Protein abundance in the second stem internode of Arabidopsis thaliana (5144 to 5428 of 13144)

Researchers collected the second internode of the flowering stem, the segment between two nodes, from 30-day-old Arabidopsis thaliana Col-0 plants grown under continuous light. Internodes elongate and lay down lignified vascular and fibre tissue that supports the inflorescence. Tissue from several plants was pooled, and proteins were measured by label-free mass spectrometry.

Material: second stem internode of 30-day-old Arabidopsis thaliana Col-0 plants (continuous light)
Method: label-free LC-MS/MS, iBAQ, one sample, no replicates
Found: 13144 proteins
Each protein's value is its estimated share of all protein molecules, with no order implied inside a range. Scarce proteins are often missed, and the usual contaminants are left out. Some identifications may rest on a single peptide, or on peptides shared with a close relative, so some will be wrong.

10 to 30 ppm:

| gene | accession | protein name |
| --- | --- | --- |
| 5FCL | Q8L539 | 5-formyltetrahydrofolate cyclo-ligase, mitochondrial |
| AAC3 | O49447 | ADP,ATP carrier protein 3, mitochondrial |
| ABC1 | Q9SBB2 | Protein ABC transporter 1, mitochondrial |
| ABCI10 | Q8H1R4 | ABC transporter I family member 10 |
| ACR3 | O49285 | ACT domain-containing protein ACR3 |
| ACX1.2 | Q9ZQP2 | Putative peroxisomal acyl-coenzyme A oxidase 1.2 |
| ACX2 | O65201 | Acyl-coenzyme A oxidase 2, peroxisomal |
| ADF6 | Q9ZSK2 | Actin-depolymerizing factor 6 |
| ADT1 | Q9SA96 | Arogenate dehydratase/prephenate dehydratase 1, chloroplastic |
| AERO2 | Q7X9I4 | Endoplasmic reticulum oxidoreductin-2 |
| AHL13 | Q940I0 | AT-hook motif nuclear-localized protein 13 |
| AIP1-1 | Q9ZU34 | Actin-interacting protein 1-1 |
| APUM6 | Q9C5E7 | Pumilio homolog 6, chloroplastic |
| APY1 | Q9SQG2 | Apyrase 1 |
| ARAC2 | Q38903 | Rac-like GTP-binding protein ARAC2 |
| ARD4 | Q8H185 | Acireductone dioxygenase 4 |
| At1g01730 | AT1G01730 | T1N6.14 protein |
| At1g03030 | AT1G03030 | (thale cress) hypothetical protein |
| At1g07310 | AT1G07310 | Calcium-dependent lipid-binding (CaLB domain) family protein |
| At1g07470 | AT1G07470 | Uncharacterized protein |
| At1g07830 | AT1G07830 | Large ribosomal subunit protein uL29m |
| At1g10640 | AT1G10640 | Polygalacturonase |
| At1g15400 | Q9XI29 | Uncharacterized protein At1g15400 |
| At1g16740 | AT1G16740 | 50S ribosomal protein L20 |
| At1g16960 | AT1G16960 | DC-UbP/UBTD2 N-terminal domain-containing protein |
| At1g18250 | P50699 | Thaumatin-like protein |
| At1g19860 | Q56XU4 | Zinc finger CCCH domain-containing protein 6 |
| At1g23600 | AT1G23600 | Expressed protein |
| AT1G25260 | AT1G25260 |  |
| At1g27290 | AT1G27290 | AT1G27290 protein |
| At1g31550 | Q9C857 | GDSL esterase/lipase At1g31550 |
| At1g32520 | AT1G32520 | Uncharacterized protein At1g32520 |
| At1g33270 | AT1G33270 | Patatin |
| At1g33470 | AT1G33470 | RNA-binding (RRM/RBD/RNP motifs) family protein |
| At1g36280 | AT1G36280 | Adenylosuccinate lyase |
| At1g44920 | AT1G44920 | T12C22.21 protein |
| At1g48100 | Q949Z1 | Polygalacturonase At1g48100 |
| At1g48110 | AT1G48110 | Uncharacterized protein At1g48110 |
| AT1G48550 | AT1G48550 |  |
| AT1G50120 | AT1G50120 |  |
| At1g56220 | Q8LD26 | Dormancy-associated protein homolog 3 |
| At1g60730 | Q9ASZ9 | Probable aldo-keto reductase 5 |
| At1g61670 | AT1G61670 | Lung seven transmembrane receptor family protein |
| At1g64430 | AT1G64430 | AT1G64430 protein |
| At1g65295 | AT1G65295 | Ubiquitin carboxyl-terminal hydrolase |
| AT1G67510 | AT1G67510 |  |
| AT1G67580 | AT1G67580 |  |
| At1g67900 | Q9C9V6 | BTB/POZ domain-containing protein At1g67900 |
| At1g71750 | AT1G71750 | Hypoxanthine phosphoribosyltransferase |
| At1g72340 | AT1G72340 | Translation initiation factor eIF2B subunit alpha |
| At1g72910 | AT1G72910 | Disease resistance protein, putative |
| At1g78200 | Q8L7I4 | Probable protein phosphatase 2C 17 |
| At1g79390 | AT1G79390 | (thale cress) hypothetical protein |
| At2g03640 | AT2G03640 | At2g03640 |
| At2g16460 | AT2G16460 | Uncharacterized protein |
| At2g24330 | Q9ZQ34 | Uncharacterized protein At2g24330 |
| At2g26780 | AT2G26780 | ARM repeat superfamily protein |
| At2g31710 | AT2G31710 | Vacuolar ATPase assembly integral membrane protein VMA21 homolog |
| At2g31930 | AT2G31930 | (thale cress) hypothetical protein |
| At2g32170 | AT2G32170 | Uncharacterized protein At2g32170 |
| At2g32500 | AT2G32500 | At2g32500 |
| At2g35790 | AT2G35790 | (thale cress) hypothetical protein |
| At2g42310 | AT2G42310 | Uncharacterized protein |
| At2g46900 | AT2G46900 | AT2G46900 protein |
| At3g02650 | P0C896 | Small ribosomal subunit protein mS80 (rPPR6) |
| At3g03320 | AT3G03320 | ASCH domain-containing protein |
| At3g04930 | Q9CAV7 | Probable transcription factor At3g04930 |
| At3g06040 | AT3G06040 | Ribosomal protein L12/ ATP-dependent Clp protease adaptor protein ClpS family protein |
| At3g06770 | AT3G06770 | Pectin lyase-like superfamily protein |
| At3g07660 | AT3G07660 | Flocculation protein (DUF1296) |
| At3g07670 | AT3G07670 | Rubisco methyltransferase family protein |
| At3g08680 | Q9C9Y8 | Probable inactive receptor kinase At3g08680 |
| At3g09800 | Q84LG4 | Coatomer subunit zeta-2 |
| At3g10020 | AT3G10020 | Plant/protein |
| AT3G13000 | AT3G13000 |  |
| At3g15710 | AT3G15710 | signal peptidase I |
| AT3G17750 | AT3G17750 |  |
| At3g18240 | AT3G18240 | Small ribosomal subunit protein mS35 mitochondrial conserved domain-containing protein |
| At3g21360 | Q9LIG0 | Clavaminate synthase-like protein At3g21360 |
| At3g23620 | Q9LUG5 | Ribosome production factor 2 homolog |
| At3g23760 | AT3G23760 | (thale cress) hypothetical protein |
| At3g24040 | AT3G24040 | Glycosyltransferase |
| At3g25545 | AT3G25545 | AT3g25550/MWL2_17 |
| At3g25700 | AT3G25700 | Eukaryotic aspartyl protease family protein |
| At3g26560 | Q38953 | Probable pre-mRNA-splicing factor ATP-dependent RNA helicase DEAH5 |
| At3g27930 | AT3G27930 | Beta-galactosidase |
| AT3G44850 | AT3G44850 |  |
| At3g45630 | AT3G45630 | Uncharacterized protein |
| At3g52640/At3g52650 | Q8GUM5 | Nicastrin |
| At3g54290 | AT3G54290 | At3g54290 |
| AT3G59820 | AT3G59820 |  |
| At4g01883 | AT4G01883 | Coenzyme Q-binding protein COQ10 START domain-containing protein |
| At4g03020 | AT4G03020 | Transducin family protein |
| At4g13550 | AT4G13550 | Uncharacterized protein At4g13550 |
| At4g16695 | AT4G16695 | Transmembrane protein |
| At4g17370 | AT4G17370 | Oxidoreductase family protein |
| At4g17540 | AT4G17540 | Uncharacterized protein |
| At4g22360 | AT4G22360 | SWIB complex BAF60b domain-containing protein |
| At4g24160 | O22975 | 1-acylglycerol-3-phosphate O-acyltransferase |
| At4g27720 | AT4G27720 | Molybdate-anion transporter |
| At4g28780 | Q9SVU5 | GDSL esterase/lipase At4g28780 |
| At4g35320 | AT4G35320 | (thale cress) hypothetical protein |
| At4g36680 | Q9M065 | Small ribosomal subunit protein mL103 (rPPR7) |
| At4g39880 | AT4G39880 | Large ribosomal subunit protein uL23m |
| At5g05710 | AT5G05710 | PH domain-containing protein |
| At5g09390 | AT5G09390 | OCRE domain-containing protein |
| At5g11910 | AT5G11910 | Alpha/beta-Hydrolases superfamily protein |
| At5g16410 | AT5G16410 | HXXXD-type acyl-transferase family protein |
| At5g17510 | AT5G17510 | Glutamine-rich protein |
| At5g19130 | AT5G19130 | GPI transamidase component family protein / Gaa1-like family protein |
| At5g19340 | AT5G19340 | At5g19340 |
| At5g19680 | Q84WJ9 | Protein phosphatase 1 regulatory inhibitor subunit PPP1R7 homolog |
| At5g22140 | AT5G22140 | FAD/NAD(P)-binding oxidoreductase family protein |
| At5g22480 | AT5G22480 | Zinc finger ZPR1-type domain-containing protein |
| At5g26880 | AT5G26880 | AGL26 |
| At5g27410 | Q9ASR4 | Branched-chain-amino-acid aminotransferase-like protein 2 |
| At5g28830 | AT5G28830 | Calcium-binding EF hand family protein |
| At5g35740 | AT5G35740 | X8 domain-containing protein |
| At5g39880 | AT5G39880 | Transmembrane protein |
| At5g44410 | Q9FI25 | Berberine bridge enzyme-like 27 |
| At5g44660 | AT5G44660 | Uncharacterized protein |
| At5g46850 | AT5G46850 | Phosphatidylinositol-glycan biosynthesis class X-like protein |
| AT5G47420 | AT5G47420 |  |
| At5g50380 | AT5G50380 | Exocyst subunit Exo70 family protein |
| At5g51010 | AT5G51010 | Rubredoxin-like superfamily protein |
| At5g53310 | AT5G53310 | (thale cress) hypothetical protein |
| At5g53860 | AT5G53860 | Uncharacterized protein At5g53860 |
| AT5G55210 | AT5G55210 |  |
| At5g58200 | AT5G58200 | Phosphoesterase |
| At5g60720 | AT5G60720 | Uncharacterized protein |
| B'DELTA | Q9ZQY6 | Serine/threonine protein phosphatase 2A 55 kDa regulatory subunit B' delta isoform |
| BIM2 | Q9CAA4 | Transcription factor BIM2 |
| CAMTA2 | Q6NPP4 | Calmodulin-binding transcription activator 2 |
| CAMTA3 | Q8GSA7 | Calmodulin-binding transcription activator 3 |
| CCC1 | Q2UVJ5 | Cation-chloride cotransporter 1 |
| CERK1 | A8R7E6 | Chitin elicitor receptor kinase 1 |
| CHR11 | Q8RWY3 | ISWI chromatin-remodeling complex ATPase CHR11 |
| CHR12 | F4J9M5 | Probable ATP-dependent DNA helicase CHR12 |
| CIPK8 | Q9STV4 | CBL-interacting serine/threonine-protein kinase 8 |
| CLPF | Q67Y99 | Clp protease adapter protein ClpF, chloroplastic |
| CM2 | Q9S7H4 | Chorismate mutase 2 |
| CML35 | P30188 | Probable calcium-binding protein CML35 |
| CPK24 | Q9SIQ7 | Calcium-dependent protein kinase 24 |
| CPN10-1 | Q9M1C2 | 10 kDa chaperonin 1, chloroplastic |
| CSN6B | Q8W1P0 | COP9 signalosome complex subunit 6b |
| CSU1 | Q9SY88 | E3 ubiquitin-protein ligase CSU1 |
| CYS3 | Q41906 | Cysteine proteinase inhibitor 3 |
| DBR4 | Q8H1D4 | Double-stranded RNA-binding protein 4 |
| DCP2 | Q8GW31 | mRNA-decapping enzyme subunit 2 |
| DEGP9 | Q9FL12 | Protease Do-like 9 |
| DEK1 | Q9SMM8 | DEK domain-containing chromatin-associated protein 1 |
| DI19-1 | Q39083 | Protein DEHYDRATION-INDUCED 19 |
| DRM1 | B9DGG8 | Dormancy-associated protein 1 |
| ECA3 | Q9SY55 | Calcium-transporting ATPase 3, endoplasmic reticulum-type |
| EIF(ISO)4G2 | O82233 | Eukaryotic translation initiation factor isoform 4G-2 |
| ELM1 | Q93YN4 | Mitochondrial fission protein ELM1 |
| emb1129 | AT1G49400 |  |
| EPSIN3 | Q93YP4 | Clathrin interactor EPSIN 3 |
| ESP1 | AT1G73840 |  |
| EXA1 | Q9FMM3 | Protein ESSENTIAL FOR POTEXVIRUS ACCUMULATION 1 |
| FACT | Q9FFQ7 | Fatty alcohol:caffeoyl-CoA acyltransferase |
| FAO4B | Q94BP3 | Long-chain-alcohol oxidase FAO4B |
| FAR3 | Q93ZB9 | Fatty acyl-CoA reductase 3 |
| FEY | F4JJR8 | Dehydrogenase/reductase SDR family member FEY |
| FKBP65 | Q9FJL3 | Peptidyl-prolyl cis-trans isomerase FKBP65 |
| FLA4 | Q9SNC3 | Fasciclin-like arabinogalactan protein 4 |
| FRS8 | Q9S793 | Protein FAR1-RELATED SEQUENCE 8 |
| FTSH9 | Q9FIM2 | ATP-dependent zinc metalloprotease FTSH 9, chloroplastic |
| FTSHI4 | F4KF14 | Probable inactive ATP-dependent zinc metalloprotease FTSHI 4, chloroplastic |
| GAUT7 | Q9ZVI7 | Probable galacturonosyltransferase 7 |
| GCP2 | Q9C5H9 | Gamma-tubulin complex component 2 |
| GFA2 | Q8GWW8 | Chaperone protein dnaJ GFA2, mitochondrial |
| GNAT7 | Q94AC8 | GCN5-related N-acetyltransferase 7, chloroplastic |
| GTE4 | Q9LNC4 | Transcription factor GTE4 |
| GUN4 | Q9LX31 | Tetrapyrrole-binding protein, chloroplastic |
| HDA15 | Q8GXJ1 | Histone deacetylase 15 |
| HHP4 | Q9SZG0 | Heptahelical transmembrane protein 4 |
| HIPP05 | Q9SJL2 | Heavy metal-associated isoprenylated plant protein 5 |
| HISN5A | P34047 | Imidazoleglycerol-phosphate dehydratase 1, chloroplastic |
| HSFB2B | Q9T0D3 | Heat stress transcription factor B-2b |
| ILL3 | O81641 | IAA-amino acid hydrolase ILR1-like 3 |
| IP5P15 | Q84W55 | Type II inositol polyphosphate 5-phosphatase 15 |
| IPK2a | Q9LY23 | Inositol polyphosphate multikinase alpha |
| IPUT1 | Q8GWB7 | Inositol phosphorylceramide glucuronosyltransferase 1 |
| ITPK4 | O80568 | Inositol 1,3,4-trisphosphate 5/6-kinase 4 |
| KNAT7 | Q9FPQ8 | Homeobox protein knotted-1-like 7 |
| LIG1 | Q42572 | DNA ligase 1 |
| LRX2 | O48809 | Leucine-rich repeat extensin-like protein 2 |
| MAG5 | Q9FGK9 | Protein transport protein SEC16A homolog |
| MES1 | Q8S8S9 | Methylesterase 1 |
| MGD1 | O81770 | Monogalactosyldiacylglycerol synthase 1, chloroplastic |
| MKK4 | O80397 | Mitogen-activated protein kinase kinase 4 |
| MO2 | O81816 | Monooxygenase 2 |
| MOB1A | Q9FHI1 | MOB kinase activator-like 1A |
| MOS2 | Q9C801 | Protein MOS2 |
| MVD2 | F4JCU3 | Diphosphomevalonate decarboxylase MVD2, peroxisomal |
| NAA25 | F4KEY9 | N-terminal acetyltransferase B complex auxiliary subunit NAA25 |
| NAC052 | Q9SQY0 | NAC domain containing protein 52 |
| NADK2 | Q9C5W3 | NAD kinase 2, chloroplastic |
| NDA2 | O80874 | Internal alternative NAD(P)H-ubiquinone oxidoreductase A2, mitochondrial |
| NFD5 | Q8LEZ4 | Small ribosomal subunit protein mS77 (rPPR2) |
| NFYB1 | Q9SLG0 | Nuclear transcription factor Y subunit B-1 |
| NPF2.11 | Q9LV10 | Protein NRT1/ PTR FAMILY 2.11 |
| NRP2 | Q8LC68 | NAP1-related protein 2 |
| NRPB8A | O81097 | DNA-directed RNA polymerases II and V subunit 8A |
| NUDT16 | Q9LHK1 | Nudix hydrolase 16, mitochondrial |
| NUP205 | F4KBW6 | Nuclear pore complex protein NUP205 |
| OEP21A | Q6ID99 | Outer envelope pore protein 21A, chloroplastic |
| ORLIKE | Q8VYD8 | Protein ORANGE-LIKE, chloroplastic |
| PA200 | F4JC97 | Proteasome activator subunit 4 |
| PCMP-A2 | Q0WNP3 | Pentatricopeptide repeat-containing protein At4g18520, chloroplastic |
| PDCB2 | Q9SD84 | PLASMODESMATA CALLOSE-BINDING PROTEIN 2 |
| PEP | Q9SZH4 | RNA-binding KH domain-containing protein PEPPER |
| PEX5 | Q9FMA3 | Peroxisome biogenesis protein 5 |
| PIP2-8 | Q9ZVX8 | Probable aquaporin PIP2-8 |
| PKL | Q9S775 | CHD3-type chromatin-remodeling factor PICKLE |
| PLT5 | Q8VZ80 | Polyol transporter 5 |
| PME2 | Q42534 | Pectinesterase 2 |
| PME28 | Q3E8Z8 | Putative pectinesterase/pectinesterase inhibitor 28 |
| PME31 | Q9LVQ0 | Pectinesterase 31 |
| PNC1 | Q9MA90 | Peroxisomal adenine nucleotide carrier 1 |
| POT7 | Q9FY75 | Potassium transporter 7 |
| PP16-1 | Q9M2T2 | 16 kDa phloem protein 1 |
| PRA1D | P93829 | PRA1 family protein D |
| PROPEP1 | Q9LV87 | Precursor of elicitor peptide 1 |
| PRP40A | B6EUA9 | Pre-mRNA-processing protein 40A |
| PRS3 | Q93Z66 | Ribose-phosphate pyrophosphokinase 3, chloroplastic |
| PTAC14 | Q84JF5 | Protein PLASTID TRANSCRIPTIONALLY ACTIVE 14 |
| PTST | F4KFB3 | Protein PTST homolog 3, chloroplastic |
| PUB42 | Q9CAA7 | Putative U-box domain-containing protein 42 |
| PUMP2 | Q9ZWG1 | Mitochondrial uncoupling protein 2 |
| PYG7 | B9DHG0 | Tetratricopeptide repeat domain-containing protein PYG7, chloroplastic |
| QCT | Q84WV9 | Glutaminyl-peptide cyclotransferase |
| QSOX1 | Q8W4J3 | Sulfhydryl oxidase 1 |
| RBL3 | Q9LYP1 | RHOMBOID-like protein 3 |
| RCF3 | Q8W4B1 | RNA-binding KH domain-containing protein RCF3 |
| RDM16 | Q9C7E7 | Protein RDM16 |
| REC1 | F4HS99 | Protein REDUCED CHLOROPLAST COVERAGE 1 |
| RER1 | Q9FGP9 | Protein RETICULATA-RELATED 1, chloroplastic |
| RGLG1 | Q9SS90 | E3 ubiquitin-protein ligase RGLG1 |
| RGTB1 | Q84J75 | Geranylgeranyl transferase type-2 subunit beta 1 |
| RH24 | O22907 | DEAD-box ATP-dependent RNA helicase 24 |
| RH53 | Q9LUW5 | DEAD-box ATP-dependent RNA helicase 53, mitochondrial |
| RIN4 | Q8GYN5 | RPM1-interacting protein 4 |
| RL4 | Q1G3C4 | Protein RADIALIS-like 4 |
| RLP23 | O48849 | Receptor like protein 23 |
| RPL35AD | P51422 | Large ribosomal subunit protein eL33x |
| RPN3B | Q9LQR8 | 26S proteasome non-ATPase regulatory subunit 3 homolog B |
| RPS7 | P92557 | Small ribosomal subunit protein uS7m |
| RRP41L | A2RVK7 | Exosome complex component RRP41-like |
| SCYL2B | Q9C9H8 | SCY1-like protein 2 B |
| SEH1 | Q93VR9 | Protein SEH1 |
| SNX2B | B9DFS6 | Sorting nexin 2B |
| SQE5 | O65404 | Squalene epoxidase 5 |
| SQS1 | P53799 | Squalene synthase 1 |
| SRK2I | Q39193 | Serine/threonine-protein kinase SRK2I |
| STR4A | Q56XR7 | Rhodanese-like domain-containing protein 4A, chloroplastic |
| STR8 | F4I933 | Rhodanese-like domain-containing protein 8, chloroplastic |
| SURF1 | Q9SE51 | Surfeit locus protein 1 |
| TCP22 | Q9C7G4 | Transcription factor TCP22 |
| THA1 | Q8RXU4 | Low-specificity L-threonine aldolase 1 |
| THA8L | Q9STF9 | Protein THYLAKOID ASSEMBLY 8-like, chloroplastic |
| TIM22-3 | Q6NKU9 | Mitochondrial import inner membrane translocase subunit TIM22-3 |
| TOL5 | Q9FFQ0 | TOM1-like protein 5 |
| TOM1 | Q9FEG2 | Tobamovirus multiplication protein 1 |
| TPR1 | Q0WV90 | Topless-related protein 1 |
| TRI | Q9ZW16 | Tropinone reductase homolog At2g29330 |
| TTM3 | Q9SIY3 | Triphosphate tunnel metalloenzyme 3 |
| TUN | Q8L7M0 | UDP-glycosyltransferase TURAN |
| UGNT1 | A8MRY9 | UDP-N-acetylglucosamine transporter UGNT1 |
| UGT76C1 | Q9FI99 | UDP-glycosyltransferase 76C1 |
| UKL1 | Q9FKS0 | Uridine/cytidine kinase UKL1, chloroplastic |
| URT1 | O64642 | UTP:RNA uridylyltransferase 1 |
| WEB1 | O48724 | Protein WEAK CHLOROPLAST MOVEMENT UNDER BLUE LIGHT 1 |
| XDH1 | Q8GUQ8 | Xanthine dehydrogenase 1 |
| XTH28 | Q38909 | Probable xyloglucan endotransglucosylase/hydrolase protein 28 |

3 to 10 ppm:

| gene | protein id | name |
| --- | --- | --- |
| AKR4C11 | Q9M338 | Aldo-keto reductase family 4 member C11 |
| APR3 | P92980 | 5'-adenylylsulfate reductase 3, chloroplastic |
| At1g21480 | AT1G21480 | Exostosin family protein |
| At3g22860 | AT3G22860 | Eukaryotic translation initiation factor 3 subunit C |
| At3g27340 | AT3G27340 | Myb domain protein |
| At4g27350 | AT4G27350 | Membrane lipoprotein lipid attachment site-like protein, putative (DUF1223) |
| PAD2 | O24616 | Proteasome subunit alpha type-7-B |
| UMK2 | Q6NMK6 | Probable UMP-CMP kinase 2 |
| WIT2 | A8MQR0 | WPP domain-interacting tail-anchored protein 2 |